PE 16:0_20:4

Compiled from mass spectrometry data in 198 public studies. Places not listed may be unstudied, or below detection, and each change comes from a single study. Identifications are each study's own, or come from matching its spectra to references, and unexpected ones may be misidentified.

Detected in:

• liver (Mus musculus)  19 studies
• blood serum (Mus musculus)  14 studies
• blood plasma (Homo sapiens)  13 studies
• blood serum (Homo sapiens)  12 studies
• feces (Mus musculus)  7 studies
• heart (Mus musculus)  6 studies
• brain (Mus musculus)  5 studies
• feces (Homo sapiens)  4 studies
• blood plasma (Mus musculus)  4 studies
• blood serum (Rattus norvegicus)  4 studies
• HCT116 cells (Homo sapiens)  3 studies
• cecal contents (Mus musculus)  3 studies
• hippocampus (Mus musculus)  3 studies
• blood serum (Bos taurus)  2 studies
• blood plasma (Gallus gallus)  2 studies
• A549 cells (Homo sapiens)  2 studies
• breast milk (Homo sapiens)  2 studies
• cerebral cortex (Mus musculus)  2 studies
• gastrocnemius muscle (Mus musculus)  2 studies
• colon (Mus musculus)  2 studies
• skeletal muscle (Mus musculus)  2 studies
• skin (Ahaetulla prasina)  1 study
• skin (Anas platyrhynchos)  1 study
• liver (Aquarana catesbeiana)  1 study
• coelomic fluid (Azumapecten farreri)  1 study
• blood serum (Canis lupus familiaris)  1 study
• lung (Canis lupus familiaris)  1 study
• lung (Canis lupus familiaris with Toxocara canis)  1 study
• semen (Capra hircus)  1 study
• blood serum (Capra hircus)  1 study
• CHO cells (Cricetulus griseus)  1 study
• CHO-K1 cells (Cricetulus griseus)  1 study
• hindgut (Cyprinus carpio)  1 study
• hindgut (Cyprinus carpio with Aeromonas hydrophila)  1 study
• kidney marrow (Danio rerio)  1 study
• cecal contents (Gallus gallus)  1 study
• blood plasma (Gallus gallus with Mycoplasma synoviae)  1 study
• blood serum (Gallus gallus)  1 study
• liver (Gallus gallus)  1 study
• blood (Homo sapiens)  1 study
• HONE-1 cells (Homo sapiens)  1 study
• HL-60 cells (Homo sapiens)  1 study
• MT-4 cells (Homo sapiens)  1 study
• HEK293T cells (Homo sapiens)  1 study
• MDA-MB-231 cells (Homo sapiens)  1 study
• Huh7 cells (Homo sapiens)  1 study
• iPSC-derived brain organoids (Homo sapiens)  1 study
• colorectal tumor (Homo sapiens)  1 study
• breast cancer xenograft (Homo sapiens with Mus musculus)  1 study
• breast cancer xenograft (Homo sapiens with Mus musculus with Gallus gallus)  1 study
• platelets (Homo sapiens)  1 study
• NCI-H460 cells (Homo sapiens)  1 study
• HEC-1-B cells (Homo sapiens)  1 study
• left atrial appendage (Homo sapiens)  1 study
• tear fluid (Homo sapiens)  1 study
• synovial fluid (Homo sapiens)  1 study
• N/TERT-1 cells (Homo sapiens)  1 study
• A549 cells (Homo sapiens with Alphainfluenzavirus influenzae)  1 study
• Hep3B cells (Homo sapiens)  1 study
• SH-SY5Y cells (Homo sapiens)  1 study
• gastric cancer cell lines (Homo sapiens)  1 study
• breast (Homo sapiens)  1 study
• bronchial epithelial lining fluid (Homo sapiens)  1 study
• sputum (Homo sapiens)  1 study
• Ramos cells (Homo sapiens)  1 study
• saliva (Homo sapiens)  1 study
• urine (Homo sapiens)  1 study
• gingiva (Homo sapiens)  1 study
• meningioma (Homo sapiens)  1 study
• HepG2 cells (Homo sapiens)  1 study
• regulatory T cells (Homo sapiens)  1 study
• OVCAR-8 cells (Homo sapiens)  1 study
• 786-O cells (Homo sapiens)  1 study
• follicular fluid (Homo sapiens)  1 study
• corpus callosum (Homo sapiens)  1 study
• PANC-1 cells (Homo sapiens)  1 study
• SW1990 cells (Homo sapiens)  1 study
• breast cancer cell lines (Homo sapiens)  1 study
• bone marrow-derived dendritic cells (Mus musculus)  1 study
• striatum (Mus musculus)  1 study
• EO771 cells (Mus musculus)  1 study
• cancer-associated adipocytes (Mus musculus)  1 study
• heart left ventricle (Mus musculus)  1 study
• Kupffer cells (Mus musculus)  1 study
• BV-2 cells (Mus musculus)  1 study
• tumor-associated macrophages (Mus musculus)  1 study
• frontal lobe (Mus musculus)  1 study
• skin wound (Mus musculus)  1 study
• feces (Mus musculus with Limosilactobacillus fermentum)  1 study
• spleen B cells (Mus musculus)  1 study
• 4T1 tumor (Mus musculus)  1 study
• skin (Mus musculus)  1 study
• inguinal white adipose tissue (Mus musculus)  1 study
• tear fluid (Mus musculus)  1 study
• C2C12 cells (Mus musculus)  1 study
• hepatocytes (Mus musculus)  1 study
• milk (Mus musculus)  1 study
• colon contents (Mus musculus)  1 study
• colon contents (Mus musculus with Toxoplasma gondii)  1 study
• subcutaneous adipose tissue (Mus musculus)  1 study
• renal proximal tubule cells (Mus musculus)  1 study
• intestinal contents (Mus musculus)  1 study
• intestinal contents (Mus musculus with Escherichia coli)  1 study
• stomach (Mus musculus)  1 study
• lens (Mus musculus)  1 study
• epididymal white adipose tissue (Mus musculus)  1 study
• visceral white adipose tissue (Mus musculus)  1 study
• CD8-positive T cells (Mus musculus)  1 study
• embryonic stem cells (Mus musculus)  1 study
• kidney (Mus musculus)  1 study
• testis (Mus musculus)  1 study
• eye (Mus musculus)  1 study
• bone marrow-derived megakaryocytes (Mus musculus)  1 study
• megakaryocytes (Mus musculus)  1 study
• retina (Mus musculus)  1 study
• alveolar macrophages (Mus musculus)  1 study
• abdominal aorta (Oryctolagus cuniculus)  1 study
• blood plasma (Ovis aries)  1 study
• skeletal muscle satellite cells (Ovis aries)  1 study
• left ventricle (Papio anubis)  1 study
• blood plasma (Rattus norvegicus)  1 study
• cecal content (Rattus norvegicus)  1 study
• liver (Rattus norvegicus)  1 study
• cardiomyocytes (Rattus norvegicus)  1 study
• intestine (Seriola dumerili)  1 study
• backfat (Sus scrofa)  1 study
• heart (Sus scrofa)  1 study
• liver (Sus scrofa)  1 study
• blood serum (Sus scrofa)  1 study
• ileum (Sus scrofa)  1 study
• bloodstream form (Trypanosoma brucei)  1 study
• blubber (Tursiops truncatus)  1 study

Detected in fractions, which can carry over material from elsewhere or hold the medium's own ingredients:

• Huh7 cells, Golgi apparatus (Homo sapiens)  1 study
• PANC-1 cells, culture medium (Homo sapiens)  1 study
• adipocytes, culture medium (Homo sapiens)  1 study
• brain, crude synaptosomal fraction (Rattus norvegicus)  1 study
• brain, synaptosomes (Rattus norvegicus)  1 study
• brain, synaptic junctions (Rattus norvegicus)  1 study

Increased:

• transplant recipients at acute GVHD onset vs healthy sibling donors [human EDTA blood plasma from adults in HLA-identical sibling stem cell transplant pairs]: 1.8× (n=26)
• critical vs asymptomatic COVID-19 [serum of adult COVID-19 patients without major comorbidities]: 1.5× (n=5)
• fatal vs asymptomatic COVID-19 [serum of adult COVID-19 patients without major comorbidities]: 2.7× (n=16)
• acute Toxoplasma gondii ME49 infection (day 10) vs PBS-gavaged uninfected [colonic contents of female C57BL/6J mice]: 1.9× (n=6)
• cefoperazone in drinking water vs clean water [feces of mice]: 3.9× (n=5)
• periodontitis vs periodontally healthy [human gingival tissue biopsies]: 1.6× (n=32)
• two-hit HFpEF (high-fat diet + L-NAME) vs control [heart tissue of mice]: 1.5× (n=3)
• severe hepatic steatosis vs healthy liver [liver of 90-week-old Rhode Island Red hens]: 2.7× (n=7)
• high-fat diet vs standard diet, wild type [skeletal muscle of adult male C57BL/6J mice]: 1.7× (n=5)
• high-fat diet vs standard diet, NQO1 transgenic [skeletal muscle of adult male C57BL/6J mice]: 1.8× (n=5)
• Acaca deficiency vs control, day 8 after LCMV infection [donor T follicular helper cells sorted from spleens of mouse recipients 8 days after LCMV infection]: 2.1× (n=4)

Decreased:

• chick CAM engraftment vs ex vivo slice culture, day 9 [human primary triple-negative breast cancer patient-derived xenograft tumour tissue]: 1.7× (n=3)
• palmitoleic acid (5 µM, 2 days) vs DMSO [mouse EO771 breast cancer cells]: 1.6× (n=3)
• ischemia-reperfusion injury (45 days) vs uninjured, aged mice [kidneys of male C57BL/6J mice]: 1.7× (n=3)
• aged (12 months) vs young (8 weeks), both after ischemia-reperfusion injury [kidneys of male C57BL/6J mice]: 1.5× (n=3)
• FSG67 vs DMSO vehicle, both 7 days with thrombopoietin [megakaryocytes from bone marrow of C57BL/6J mice]: 2.4× (n=3)
• Triacsin C vs DMSO vehicle, both 7 days with thrombopoietin [megakaryocytes from bone marrow of C57BL/6J mice]: 2.8× (n=3)